**Lipids annotated in postmortem human corpus callosum by negative-mode reverse-phase LC-MS**

Anterior and posterior pieces of corpus callosum were taken at autopsy from people with schizophrenia and from people without psychiatric illness. Lipids were extracted with MTBE and methanol and analysed by C8 reverse-phase liquid chromatography with high-resolution mass spectrometry in negative ion mode. The corpus callosum is the largest white-matter tract in the brain, made mostly of myelinated axons, so its lipid content is dominated by myelin. This page lists the lipids identified across all samples together, without amounts.

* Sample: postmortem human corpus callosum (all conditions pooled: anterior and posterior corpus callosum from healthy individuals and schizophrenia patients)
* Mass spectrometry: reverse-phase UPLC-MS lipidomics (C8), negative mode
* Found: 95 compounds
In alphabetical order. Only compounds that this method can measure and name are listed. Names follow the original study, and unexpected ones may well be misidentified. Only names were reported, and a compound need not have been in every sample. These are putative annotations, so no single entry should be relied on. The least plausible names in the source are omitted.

* Cer 18:1;O2/24:1
* FA 16:1
* FA 18:1
* FA 18:2
* FA 20:1
* FA 20:3
* FA 20:4
* FA 22:4
* FA 22:5
* FA 22:6
* FA 24:1
* HexCer 42:2;O2
* Lignoceric acid
* LPC 16:0
* LPC 18:0
* LPC 18:1
* LPC 18:2
* LPC 20:4
* LPC 22:6
* LPE 18:0
* LPE 18:1
* LPE 20:4
* LPE 22:4
* LPE 22:6
* Palmitic acid
* PC 14:0_16:0
* PC 16:0_16:0
* PC 16:0_16:1
* PC 16:0_18:0
* PC 16:0_18:1
* PC 16:0_18:2
* PC 16:0_20:3
* PC 16:0_20:4
* PC 16:0_22:5
* PC 16:0_22:6
* PC 18:0_18:1
* PC 18:0_20:1
* PC 18:0_20:3
* PC 18:0_20:4
* PC 18:0_22:4
* PC 18:0_22:5
* PC 18:0_22:6
* PC 18:1_18:1
* PC 18:1_18:2
* PC 18:1_20:1
* PC 18:1_20:4
* PC 18:1_22:6
* PC O-16:0_16:0
* PC O-16:0_18:1
* PC O-16:0_20:4
* PE 16:0_18:1
* PE 16:0_20:4
* PE 16:0_22:4
* PE 16:0_22:5
* PE 16:0_22:6
* PE 18:0_18:1
* PE 18:0_20:3
* PE 18:0_20:4
* PE 18:0_22:4
* PE 18:0_22:5
* PE 18:0_22:6
* PE 18:1_18:1
* PE 18:1_18:2
* PE 18:1_20:1
* PE 18:1_20:4
* PE 18:1_22:4
* PE 18:1_22:6
* PE O-16:1_18:1
* PE O-16:1_20:4
* PE O-16:1_22:4
* PE O-16:1_22:6
* PE O-18:1_20:4
* PE O-18:1_22:4
* PE O-18:1_22:5
* PE O-18:1_22:6
* PE O-18:2_18:1
* PE O-18:2_20:4
* PE O-18:2_22:6
* PI 16:0_20:4
* PI 18:0_20:4
* SHexCer 34:1;O2
* SHexCer 36:1;O2
* SHexCer 40:1;O2
* SHexCer 40:2;O2
* SHexCer 41:2;O2
* SHexCer 42:1;O2
* SHexCer 42:1;O3
* SHexCer 42:2;O2
* SHexCer 42:2;O3
* SHexCer 43:1;O2
* SHexCer 43:2;O2
* SM 36:1;O2
* SM 36:2;O2
* SM 42:2;O2
* ST 27:1;O;S

Sulfated hexosylceramides (sulfatides), a hallmark lipid class of myelin, make up a large group of the annotations, along with many ether-linked PE species, which are typical of white matter. Free polyunsaturated fatty acids such as arachidonic and docosahexaenoic acid also appear and may partly reflect postmortem lipolysis. The hexose in the glycosphingolipids cannot be assigned as galactose or glucose from mass alone, and ether PE names do not distinguish plasmalogen from alkyl-ether forms.